Title: Azithromycin

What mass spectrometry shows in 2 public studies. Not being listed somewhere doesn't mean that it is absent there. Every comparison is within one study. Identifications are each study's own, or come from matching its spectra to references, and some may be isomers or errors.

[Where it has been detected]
* feces (Homo sapiens) [1 study]
* blood plasma (Homo sapiens) [1 study]

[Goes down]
* flash-frozen stool of human infants admitted to neonatal intensive care; second vs first sampling time point (about 3 weeks later): 8.2× (n=16)